gamma-Glu-Glu

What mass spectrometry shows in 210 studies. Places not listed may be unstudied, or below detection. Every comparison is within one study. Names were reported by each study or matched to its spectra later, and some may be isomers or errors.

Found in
- liver (Mus musculus) [18 studies]
- blood plasma (Homo sapiens) [14 studies]
- feces (Homo sapiens) [12 studies]
- blood serum (Mus musculus) [11 studies]
- feces (Mus musculus) [10 studies]
- blood serum (Homo sapiens) [6 studies]
- cecal contents (Mus musculus) [6 studies]
- brain (Mus musculus) [5 studies]
- hippocampus (Mus musculus) [4 studies]
- colon contents (Mus musculus) [4 studies]
- blood plasma (Mus musculus) [4 studies]
- intestinal contents (Mus musculus) [3 studies]
- intestinal contents (Cyprinus carpio) [2 studies]
- head (Drosophila melanogaster) [2 studies]
- cecal contents (Gallus gallus) [2 studies]
- blood serum (Gallus gallus) [2 studies]
- saliva (Homo sapiens) [2 studies]
- A549 cells (Homo sapiens) [2 studies]
- intestinal contents (Larimichthys crocea) [2 studies]
- lung (Mus musculus) [2 studies]
- heart (Mus musculus) [2 studies]
- liver (Oncorhynchus mykiss) [2 studies]
- longissimus dorsi muscle (Ovis aries) [2 studies]
- liver (Rattus norvegicus) [2 studies]
- mycelium (Verticillium dahliae) [2 studies]
- leaf (Amaranthus caudatus) [1 study]
- leaf (Amaranthus cruentus) [1 study]
- leaf (Amaranthus hypochondriacus) [1 study]
- jejunal contents (Anas platyrhynchos) [1 study]
- hindgut (Apis mellifera) [1 study]
- liver (Aquarana catesbeiana) [1 study]
- mycelium (Aspergillus fumigatus) [1 study]
- polyp (Aurelia coerulea) [1 study]
- polyp (Aurelia coerulea with Bacillus paramycoides) [1 study]
- taproot (Beta vulgaris) [1 study]
- whole organism (Bombyx mori) [1 study]
- lung (Bos grunniens) [1 study]
- liver (Bos grunniens) [1 study]
- jejunum (Bos grunniens) [1 study]
- jejunum (Bos grunniens with Escherichia coli) [1 study]
- jejunum (Bos grunniens with Escherichia coli with Pediococcus pentosaceus) [1 study]
- liver (Bos taurus) [1 study]
- ovary (Canis lupus familiaris) [1 study]
- blood plasma (Canis lupus familiaris) [1 study]
- ovary (Capra hircus) [1 study]
- uterus (Capra hircus) [1 study]
- antler tip mesenchyme (Cervus nippon) [1 study]
- hindgut (Cyprinus carpio) [1 study]
- hindgut (Cyprinus carpio with Aeromonas hydrophila) [1 study]
- mycelium (Cytospora chrysosperma) [1 study]
- larva (Danio rerio) [1 study]
- whole body (Drosophila melanogaster) [1 study]
- gut (Eisenia fetida) [1 study]
- brain (Eleutheronema tetradactylum) [1 study]
- intestine (Eleutheronema tetradactylum) [1 study]
- cultured cells (Escherichia coli) [1 study]
- blood serum (Felis catus) [1 study]
- cecum (Gallus gallus) [1 study]
- jejunal contents (Gallus gallus) [1 study]
- liver (Gallus gallus) [1 study]
- subcutaneous adipose tissue (Gallus gallus domesticus) [1 study]
- HEK293 cells (Homo sapiens) [1 study]
- liver (Homo sapiens) [1 study]
- HL-60 cells (Homo sapiens) [1 study]
- T47D cells (Homo sapiens) [1 study]
- myometrium (Homo sapiens) [1 study]
- colorectal tumor (Homo sapiens) [1 study]
- HepG2 cells (Homo sapiens) [1 study]
- NCI-H28 cells (Homo sapiens) [1 study]
- bronchoalveolar lavage fluid (Homo sapiens) [1 study]
- colostrum (Homo sapiens) [1 study]
- HK-2 cells (Homo sapiens) [1 study]
- urine (Homo sapiens) [1 study]
- stomach (Homo sapiens) [1 study]
- diabetic foot ulcer (Homo sapiens with Staphylococcus aureus) [1 study]
- left atrial appendage (Homo sapiens) [1 study]
- monocytes (Homo sapiens) [1 study]
- seminal plasma (Homo sapiens) [1 study]
- A549 cells (Homo sapiens with Alphainfluenzavirus influenzae) [1 study]
- Hep3B cells (Homo sapiens) [1 study]
- breast (Homo sapiens) [1 study]
- Ramos cells (Homo sapiens) [1 study]
- breast milk (Homo sapiens) [1 study]
- PC-3M cells (Homo sapiens) [1 study]
- skin (Homo sapiens) [1 study]
- patient-derived xenograft tumor (Homo sapiens with Mus musculus) [1 study]
- breast tumor (Homo sapiens) [1 study]
- semen (Homo sapiens) [1 study]
- MCF-7 cells (Homo sapiens) [1 study]
- MDA-MB-231 cells (Homo sapiens) [1 study]
- activated T cells (Homo sapiens) [1 study]
- glioblastoma xenograft (Homo sapiens with Mus musculus) [1 study]
- regulatory T cells (Homo sapiens) [1 study]
- colorectum (Homo sapiens) [1 study]
- pancreas (Homo sapiens) [1 study]
- Panc 10.05 cells (Homo sapiens) [1 study]
- ISE6 cells (Ixodes scapularis) [1 study]
- ISE6 cells (Ixodes scapularis with Anaplasma phagocytophilum) [1 study]
- ISE6 cells (Ixodes scapularis with Borrelia burgdorferi) [1 study]
- ISE6 cells (Ixodes scapularis with Rickettsia buchneri) [1 study]
- cultured cells (Komagataella phaffii) [1 study]
- seed (Medicago truncatula) [1 study]
- intestinal contents (Micropterus salmoides) [1 study]
- glioblastoma (Mus musculus) [1 study]
- bone marrow-derived dendritic cells (Mus musculus) [1 study]
- duodenal contents (Mus musculus) [1 study]
- jejunal contents (Mus musculus) [1 study]
- ileal contents (Mus musculus) [1 study]
- testis (Mus musculus) [1 study]
- MPC-5 cells (Mus musculus) [1 study]
- feces (Mus musculus with Rhizopus microsporus) [1 study]
- colon (Mus musculus) [1 study]
- jejunum (Mus musculus) [1 study]
- medial prefrontal cortex (Mus musculus) [1 study]
- BV-2 cells (Mus musculus) [1 study]
- tumor-associated macrophages (Mus musculus) [1 study]
- frontal lobe (Mus musculus) [1 study]
- 4T1 tumor (Mus musculus) [1 study]
- MSIE cells (Mus musculus) [1 study]
- gastrocnemius muscle (Mus musculus) [1 study]
- intestine (Mus musculus) [1 study]
- colorectal tumor (Mus musculus) [1 study]
- gut contents (Mus musculus) [1 study]
- intestinal contents (Mus musculus with Escherichia coli) [1 study]
- stomach (Mus musculus) [1 study]
- NIH-3T3 cells (Mus musculus) [1 study]
- lens (Mus musculus) [1 study]
- lens fiber cells (Mus musculus) [1 study]
- epididymal white adipose tissue (Mus musculus) [1 study]
- skeletal muscle (Mus musculus) [1 study]
- visceral white adipose tissue (Mus musculus) [1 study]
- embryonic stem cells (Mus musculus) [1 study]
- prostate (Mus musculus) [1 study]
- placenta (Mus musculus) [1 study]
- fetal serum (Mus musculus) [1 study]
- cerebral cortex (Mus musculus) [1 study]
- quadriceps muscle (Mus musculus) [1 study]
- embryonic fibroblasts (Mus musculus) [1 study]
- striatum (Mus musculus) [1 study]
- leaf (Nicotiana benthamiana) [1 study]
- feces (Ovis aries) [1 study]
- rhizome (Paris fargesii) [1 study]
- rhizome (Paris forrestii) [1 study]
- rhizome (Paris polyphylla var. yunnanensis) [1 study]
- gill (Penaeus vannamei) [1 study]
- blood serum (Rattus norvegicus) [1 study]
- trigeminal nucleus caudalis (Rattus norvegicus) [1 study]
- cecal contents (Rattus norvegicus) [1 study]
- left ventricle (Rattus norvegicus) [1 study]
- hippocampus (Rattus norvegicus) [1 study]
- thallus (Riccia beyrichiana) [1 study]
- thallus (Riccia bifurca) [1 study]
- thallus (Riccia gothica) [1 study]
- thallus (Riccia subbifurca) [1 study]
- cultured cells (Saccharomyces cerevisiae) [1 study]
- cultured cells (Salmonella enterica) [1 study]
- intestine (Seriola dumerili) [1 study]
- blood serum (Sus scrofa) [1 study]
- ileum (Sus scrofa) [1 study]
- Sertoli cells (Sus scrofa) [1 study]
- jejunal contents (Sus scrofa) [1 study]
- compost (microbial community with Agaricus bisporus) [1 study]
- supragingival dental plaque (microbial community with Homo sapiens) [1 study]

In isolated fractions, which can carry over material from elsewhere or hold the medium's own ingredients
- cultured cells, culture medium (Enterococcus faecalis) [1 study]
- gastric cancer organoids, culture medium (Homo sapiens) [1 study]
- cultured cells, culture medium (Morganella morganii) [1 study]
- MSIE cells, culture medium (Mus musculus) [1 study]
- cultured cells, culture medium (Proteus mirabilis) [1 study]
- cultured cells, culture medium (Providencia stuartii) [1 study]
- cultured cells, extracellular vesicles (Shewanella oneidensis) [1 study]

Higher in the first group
- cecal content of 7-week-old female C57BL/6 mice | Charles River (hyperparasitemia-susceptible) vs Jackson (resistant) vendor mice | 1.9× (n=6)
- intestinal contents of largemouth bass (Micropterus salmoides) | high-fat diet vs control diet | 2.9× (n=6)
- leaves of 2-month-old greenhouse-grown Amaranthus caudatus plants | cultivar Emerald Tassels vs Coral Fountain | 2.1× (n=3)
- leaves of 2-month-old greenhouse-grown Amaranthus cruentus plants | cultivar Hopi Red Dye vs Golden Giant | 2.7× (n=3)
- liver of C57BL/6 mice | postnatal day 56 vs postnatal day 21, vehicle-treated | 2× (n=6)
- skin biopsies from the lower leg of older human adults | acute wound edge day 7 vs unwounded skin | 1.7× (n=13)
- skin biopsies from the lower leg of older human adults | chronic venous ulcer edge vs unwounded skin | 3.9× (n=9)
- taproots of greenhouse-grown sugarbeet (Beta vulgaris) plants | 120 d storage at 5 °C vs at harvest | 2.4× (n=6)
- taproots of greenhouse-grown sugarbeet (Beta vulgaris) plants | 120 d storage at 12 °C vs at harvest | 2.5× (n=6)
- uterus of female Jining Gray goats | 2 months old vs newborn | 2.1× (n=5)

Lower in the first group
- EDTA blood plasma of adults | acute GvHD onset vs no GvHD, both after allogeneic stem cell transplant | 2× (n=12)
- EDTA blood plasma of adults | transplant recipients at acute GvHD onset vs healthy sibling donors | 2.1× (n=12)
- colorectal tumours of AOM/DSS-treated female C57BL/6J mice | Peptostreptococcus stomatis vs no bacterial intervention | 1.5× (n=3)
- feces of female C57BL/6J mice | antibiotic treatment vs untreated | 3.5× (n=8)
- human Hep-G2 hepatoblastoma cells | phenanthrene-9,10-dione (2 h) vs DMSO vehicle | 1.8× (n=4)
- human Hep-G2 hepatoblastoma cells | menadione (2 h) vs DMSO vehicle | 1.5× (n=4)
- human Hep-G2 hepatoblastoma cells | FCCP (2 h) vs DMSO vehicle | 1.6× (n=4)
- hippocampus of male C57BL/6J mice | Semen Cuscutae flavonoids 120 mg/kg daily vs saline, both under chronic unpredictable mild stress | 1.6× (n=6)
- intestinal contents of largemouth bass (Micropterus salmoides) | dietary Cetobacterium somerae LY-01 vs none, both on a high-fat diet | 2.4× (n=6)
- pancreatic tissue from patients with pancreatic ductal adenocarcinoma | PDAC tumor vs non-tumor pancreatic tissue | 2.4× (n=33)
- dorsolateral prostate lobes of 24-week-old FVB mice | Hi-MYC vs wild type, both on high-fat diet | 2.3× (n=6)